**Glucose (entries 1 to 251 of 503)**

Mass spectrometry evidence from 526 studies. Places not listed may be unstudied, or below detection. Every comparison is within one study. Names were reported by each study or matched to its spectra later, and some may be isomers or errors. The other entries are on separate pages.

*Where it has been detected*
  blood plasma (Homo sapiens) [44 studies]
  blood serum (Mus musculus) [29 studies]
  blood serum (Homo sapiens) [24 studies]
  liver (Mus musculus) [21 studies]
  feces (Mus musculus) [19 studies]
  feces (Homo sapiens) [18 studies]
  blood plasma (Mus musculus) [11 studies]
  blood (Homo sapiens) [7 studies]
  urine (Homo sapiens) [7 studies]
  cecal contents (Mus musculus) [6 studies]
  leaf (Arabidopsis thaliana) [5 studies]
  rumen fluid (Bos taurus) [5 studies]
  brain (Mus musculus) [5 studies]
  cultured cells (Staphylococcus aureus) [5 studies]
  milk (Bos taurus) [4 studies]
  cultured cells (Escherichia coli) [4 studies]
  red blood cells (Homo sapiens) [4 studies]
  saliva (Homo sapiens) [4 studies]
  heart (Mus musculus) [4 studies]
  blood serum (Rattus norvegicus) [4 studies]
  cultured cells (Saccharomyces cerevisiae) [4 studies]
  blood serum (Sus scrofa) [4 studies]
  root (Arabidopsis thaliana) [3 studies]
  cultured cells (Chlamydomonas reinhardtii) [3 studies]
  cecal contents (Gallus gallus) [3 studies]
  breast milk (Homo sapiens) [3 studies]
  colon contents (Mus musculus) [3 studies]
  intestinal contents (Mus musculus) [3 studies]
  kidney (Mus musculus) [3 studies]
  gastrocnemius muscle (Mus musculus) [3 studies]
  leaf (Nicotiana tabacum) [3 studies]
  shoot (Arabidopsis thaliana) [2 studies]
  blood plasma (Bos taurus) [2 studies]
  cultured cells (Candida glabrata) [2 studies]
  larva (Danio rerio) [2 studies]
  head (Drosophila melanogaster) [2 studies]
  blood serum (Gallus gallus) [2 studies]
  liver (Homo sapiens) [2 studies]
  sputum (Homo sapiens) [2 studies]
  Jurkat cells (Homo sapiens) [2 studies]
  THP-1 cells (Homo sapiens) [2 studies]
  MDA-MB-231 cells (Homo sapiens) [2 studies]
  intestinal contents (Larimichthys crocea) [2 studies]
  shoot (Lotus japonicus) [2 studies]
  fruit and vegetable juice (Malus domestica with Brassica oleracea with Rubus fruticosus with Citrus aurantiifolia with Zingiber officinale) [2 studies]
  root (Medicago sativa) [2 studies]
  bone marrow-derived dendritic cells (Mus musculus) [2 studies]
  brown adipocytes (Mus musculus) [2 studies]
  colon (Mus musculus) [2 studies]
  bone marrow-derived macrophages (Mus musculus) [2 studies]
  cerebral cortex (Mus musculus) [2 studies]
  quadriceps muscle (Mus musculus) [2 studies]
  seed (Oryza sativa) [2 studies]
  grain (Oryza sativa) [2 studies]
  blood serum (Ovis aries) [2 studies]
  feces (Rattus norvegicus) [2 studies]
  kidney (Rattus norvegicus) [2 studies]
  urine (Rattus norvegicus) [2 studies]
  blood plasma (Rattus norvegicus) [2 studies]
  liver (Rattus norvegicus) [2 studies]
  cultured cells (Schizosaccharomyces pombe) [2 studies]
  heart (Sus scrofa) [2 studies]
  bloodstream form (Trypanosoma brucei) [2 studies]
  rhizosphere soil (microbial community) [2 studies]
  whey (Acetobacter fabarum with Lactococcus lactis with Bos taurus) [1 study]
  whey (Acetobacter ghanensis with Lactococcus lactis with Bos taurus) [1 study]
  salivary gland (Aedes aegypti) [1 study]
  leaf (Agave americana) [1 study]
  leaf (Amaranthus caudatus) [1 study]
  seed (Amaranthus caudatus) [1 study]
  leaf (Amaranthus cruentus) [1 study]
  seed (Amaranthus cruentus) [1 study]
  leaf (Amaranthus hypochondriacus) [1 study]
  seed (Amaranthus hypochondriacus) [1 study]
  embryo (Anopheles gambiae) [1 study]
  hindgut (Apis mellifera) [1 study]
  hemolymph (Apis mellifera) [1 study]
  leaf (Arabidopsis lyrata) [1 study]
  leaf (Arabidopsis thaliana with Pseudomonas syringae) [1 study]
  seedling (Arabidopsis thaliana) [1 study]
  seed (Arabidopsis thaliana) [1 study]
  cell suspension culture (Arabidopsis thaliana) [1 study]
  aerial parts (Arabidopsis thaliana) [1 study]
  mycelium (Aspergillus fumigatus) [1 study]
  conidia (Aspergillus nidulans) [1 study]
  fruiting body (Auricularia heimuer) [1 study]
  grain (Avena sativa) [1 study]
  coelomic fluid (Azumapecten farreri) [1 study]
  cultured cells (Bacillus siamensis) [1 study]
  taproot (Beta vulgaris) [1 study]
  hemolymph (Bombus terrestris) [1 study]
  rumen fluid (Bos grunniens) [1 study]
  rumen epithelium (Bos taurus) [1 study]
  blood serum (Bos taurus) [1 study]
  urine (Bos taurus) [1 study]
  mammary gland (Bos taurus) [1 study]
  mammary epithelial cells (Bos taurus) [1 study]
  mesophyll cells (Brassica napus) [1 study]
  guard cells (Brassica napus) [1 study]
  shoot (Brassica napus) [1 study]
  leaf (Camellia sinensis) [1 study]
  tea infusion (Camellia sinensis) [1 study]
  blood serum (Canis lupus familiaris) [1 study]
  inflorescence (Cannabis sativa) [1 study]
  skin (Capra hircus) [1 study]
  rectal contents (Capra hircus) [1 study]
  rumen fluid (Capra hircus) [1 study]
  shoot apical meristem (Carica papaya) [1 study]
  leaf (Chimonobambusa quadrangularis) [1 study]
  cultured cells (Chlorella sp.) [1 study]
  Vero cells (Chlorocebus aethiops) [1 study]
  sperm (Crassostrea gigas) [1 study]
  oocytes (Crassostrea gigas) [1 study]
  leaf (Cucumis sativus) [1 study]
  hindgut (Cyprinus carpio) [1 study]
  hindgut (Cyprinus carpio with Aeromonas hydrophila) [1 study]
  larva (Danio rerio with Streptococcus pneumoniae) [1 study]
  tuber (Dioscorea polystachya) [1 study]
  cultured cells (Ditylum sp.) [1 study]
  whole body (Drosophila melanogaster) [1 study]
  hemolymph (Drosophila melanogaster) [1 study]
  third instar larva (Drosophila melanogaster) [1 study]
  whole organism (Eisenia fetida) [1 study]
  intestine (Eleutheronema tetradactylum) [1 study]
  blood plasma (Equus caballus) [1 study]
  hemolymph (Euprymna scolopes) [1 study]
  blood serum (Felis catus) [1 study]
  feces (Felis catus) [1 study]
  fruit (Fragaria x ananassa) [1 study]
  mycelium (Fusarium oxysporum) [1 study]
  seminal plasma (Gallus gallus) [1 study]
  feces (Gallus gallus) [1 study]
  fruit peel (Garcinia mangostana) [1 study]
  fruit flesh (Garcinia mangostana) [1 study]
  trophozoites (Giardia duodenalis) [1 study]
  hypocotyl (Glycine max with Rhizoctonia solani) [1 study]
  seed (Glycine max) [1 study]
  tempeh (Glycine max with Rhizopus sp.) [1 study]
  leaf (Glycine soja) [1 study]
  root (Glycine soja) [1 study]
  cultured cells (Hannaella zeae) [1 study]
  SiHa cells (Homo sapiens) [1 study]
  iPSC-derived cardiomyocytes (Homo sapiens) [1 study]
  HONE-1 cells (Homo sapiens) [1 study]
  HCCLM3 cells (Homo sapiens) [1 study]
  carotid atherosclerotic plaque (Homo sapiens) [1 study]
  nasal lavage fluid (Homo sapiens) [1 study]
  iPSC-derived neural cells (Homo sapiens) [1 study]
  brain organoids (Homo sapiens) [1 study]
  H1792 cells (Homo sapiens) [1 study]
  colostrum (Homo sapiens) [1 study]
  dried blood spot (Homo sapiens) [1 study]
  colon (Homo sapiens) [1 study]
  thrombus (Homo sapiens) [1 study]
  vitreous humor (Homo sapiens) [1 study]
  biliary organoids (Homo sapiens) [1 study]
  SH-SY5Y cells (Homo sapiens) [1 study]
  corneal epithelial cells (Homo sapiens) [1 study]
  corneal epithelial cells (Homo sapiens with Panax notoginseng) [1 study]
  bronchial epithelial lining fluid (Homo sapiens) [1 study]
  Ramos cells (Homo sapiens) [1 study]
  ARPE-19 cells (Homo sapiens) [1 study]
  B cells (Homo sapiens) [1 study]
  B cells (Homo sapiens with Human gammaherpesvirus 4) [1 study]
  PC-3M cells (Homo sapiens) [1 study]
  ciPTEC cells (Homo sapiens) [1 study]
  Calu-3 cells (Homo sapiens) [1 study]
  blood plasma (Homo sapiens with Plasmodium falciparum) [1 study]
  skin (Homo sapiens) [1 study]
  patient-derived xenograft tumor (Homo sapiens with Mus musculus) [1 study]
  breast tumor (Homo sapiens) [1 study]
  meconium (Homo sapiens) [1 study]
  leukocytes (Homo sapiens) [1 study]
  HepaRG cells (Homo sapiens) [1 study]
  hepatocytes (Homo sapiens) [1 study]
  semen (Homo sapiens) [1 study]
  MCF-7 cells (Homo sapiens) [1 study]
  HSC-3 cells (Homo sapiens) [1 study]
  ciPTEC-14.4 cells (Homo sapiens) [1 study]
  glioblastoma xenograft (Homo sapiens with Mus musculus) [1 study]
  nasal mucus (Homo sapiens) [1 study]
  neuroepithelial stem cells (Homo sapiens) [1 study]
  MOLT-16 cells (Homo sapiens) [1 study]
  OVCAR-8 cells (Homo sapiens) [1 study]
  786-O cells (Homo sapiens) [1 study]
  lung (Homo sapiens) [1 study]
  pancreas (Homo sapiens) [1 study]
  Panc 10.05 cells (Homo sapiens) [1 study]
  HepG2 cells (Homo sapiens) [1 study]
  leaf (Hordeum vulgare) [1 study]
  grain (Hordeum vulgare) [1 study]
  fruit pulp (Hylocereus monacanthus x Hylocereus undatus) [1 study]
  ISE6 cells (Ixodes scapularis) [1 study]
  ISE6 cells (Ixodes scapularis with Anaplasma phagocytophilum) [1 study]
  ISE6 cells (Ixodes scapularis with Borrelia burgdorferi) [1 study]
  ISE6 cells (Ixodes scapularis with Rickettsia buchneri) [1 study]
  flower (Kalanchoe fedtschenkoi) [1 study]
  shoot tip (Kalanchoe fedtschenkoi) [1 study]
  root tip (Kalanchoe fedtschenkoi) [1 study]
  cultured cells (Klebsiella pneumoniae) [1 study]
  cultured cells (Komagataella phaffii) [1 study]
  fermented milk (Lactococcus lactis with Bos taurus) [1 study]
  whey (Lactococcus lactis with Bos taurus) [1 study]
  promastigotes (Leishmania lainsoni) [1 study]
  axenic amastigotes (Leishmania lainsoni) [1 study]
  whole plant (Lemna aequinoctialis) [1 study]
  leaf (Lolium perenne) [1 study]
  shoot (Lotus burttii) [1 study]
  shoot (Lotus corniculatus) [1 study]
  shoot (Lotus creticus) [1 study]
  shoot (Lotus filicaulis) [1 study]
  shoot (Lotus tenuis) [1 study]
  shoot (Lotus uliginosus) [1 study]
  bud (Lycium barbarum) [1 study]
  anterior insular cortex (Macaca fascicularis) [1 study]
  parietal cortex (Macaca fascicularis) [1 study]
  primary visual cortex (Macaca fascicularis) [1 study]
  hepatopancreas (Macrobrachium nipponense) [1 study]
  hepatopancreas (Macrobrachium rosenbergii) [1 study]
  leaf (Medicago sativa) [1 study]
  seed (Medicago truncatula) [1 study]
  cultured cells (Microchloropsis gaditana) [1 study]
  duodenal contents (Mus musculus) [1 study]
  jejunal contents (Mus musculus) [1 study]
  ileal contents (Mus musculus) [1 study]
  blood (Mus musculus) [1 study]
  RAW264.7 cells (Mus musculus) [1 study]
  tumor-associated macrophages (Mus musculus) [1 study]
  heart left ventricle (Mus musculus) [1 study]
  group 2 innate lymphoid cells (Mus musculus) [1 study]
  frontal lobe (Mus musculus) [1 study]
  4T1 tumor (Mus musculus) [1 study]
  MSIE cells (Mus musculus) [1 study]
  mammary epithelial organoids (Mus musculus) [1 study]
  lung (Mus musculus) [1 study]
  liver tumor (Mus musculus) [1 study]
  J2 macrophages (Mus musculus) [1 study]
  J2 macrophages (Mus musculus with Cowpox virus) [1 study]
  intestinal contents (Mus musculus with Escherichia coli) [1 study]
  epididymal white adipose tissue (Mus musculus) [1 study]
  skeletal muscle (Mus musculus) [1 study]
  visceral white adipose tissue (Mus musculus) [1 study]
  embryonic stem cells (Mus musculus) [1 study]
  prostate (Mus musculus) [1 study]
  placenta (Mus musculus) [1 study]
  fetal serum (Mus musculus) [1 study]
  embryonic fibroblasts (Mus musculus) [1 study]
  urine (Mus musculus) [1 study]
  hematopoietic stem cells (Mus musculus) [1 study]
  striatum (Mus musculus) [1 study]
  hippocampus (Mus musculus) [1 study]